== Serum metabolites of women with intrauterine singleton pregnancies after assisted reproduction, negative-mode LC-MS ==

Fasting venous serum was taken from women who had conceived through assisted reproductive technology and carried a single intrauterine pregnancy. They served as the gestational-age-matched comparison group in a study of heterotopic pregnancy, where an ectopic pregnancy coexists with an intrauterine one. Metabolites were extracted with methanol and acetonitrile and profiled by untargeted reversed-phase LC-MS in negative ion mode.

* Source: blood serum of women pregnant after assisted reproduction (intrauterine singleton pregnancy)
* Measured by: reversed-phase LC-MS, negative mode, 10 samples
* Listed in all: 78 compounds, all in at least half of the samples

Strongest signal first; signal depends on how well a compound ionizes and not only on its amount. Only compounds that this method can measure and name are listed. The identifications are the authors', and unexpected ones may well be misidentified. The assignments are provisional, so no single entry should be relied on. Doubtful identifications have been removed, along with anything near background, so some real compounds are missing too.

* LPC 18:2
* PC 16:0_20:4
* LPC 16:0
* PC 16:0_22:6
* PC 18:0_20:4
* PC 16:0_20:3
* PC 16:0_20:5
* LPC 20:4
* LPC 18:1
* Androsterone sulfate
* PC 18:0_22:6
* LPC 22:6
* PC 16:0_18:3
* LPC 18:3
* LPE 18:2
* LPE 22:6
* LPE 20:4
* LPC 20:5
* LPC 20:3
* LPE 18:1
* LPE 18:0
* SM 18:1;O2/16:0
* p-Cresol sulfate
* Pregnenolone sulfate
* LPE 16:0
* LPI 18:2
* PE 38:4
* LPC 17:0
* Docosahexaenoic acid
* PE O-16:0/20:4
* Indoxyl sulfate
* Uric acid
* LPC 22:5
* LPE 22:5
* Cer 34:1;O2
* LPC O-18:1
* LPC O-16:0
* LPC O-16:1
* Pregnanediol 3-O-glucuronide
* Phenol sulfate
* Docosapentaenoic acid
* LPC 20:2
* PE P-16:0/18:2
* PC O-16:1/22:6
* Uridine
* LPC 20:1
* Chenodeoxycholic acid
* 1,5-Anhydroglucitol
* Estrone sulfate
* Deoxycholic acid
* PC O-16:0/20:5
* FA 22:5
* 3-Hydroxybutyric acid
* PC O-16:1/18:1
* Indolelactic acid
* EPA
* Azelaic acid
* 3-Hydroxydecanoic acid
* 2-Hydroxybutyric acid
* 9,10-DiHOME
* LPC O-18:0
* Hippuric acid
* Taurine
* Cholic acid
* Glycolithocholic acid
* Cortisone
* Phenylacetylglutamine
* 4-Pyridoxic acid
* Glyceric acid
* N-Palmitoylglycine
* Glycolic acid
* Hypoxanthine
* Xanthine
* Phenyllactic acid
* Citric acid
* 2-Oxoglutaric acid
* N-Acetylasparagine
* Nicotinamide

Lysophosphatidylcholines and diacyl phosphatidylcholines, many carrying arachidonic, docosahexaenoic or other polyunsaturated chains, make up the top of the list. Several sulfated or glucuronidated steroids are detected, including androsterone sulfate, pregnenolone sulfate, pregnanediol glucuronide and estrone sulfate, along with gut-microbial conjugates such as p-cresol sulfate and indoxyl sulfate. Signal in untargeted LC-MS depends on how well each compound ionizes, so ranks compare compounds only roughly.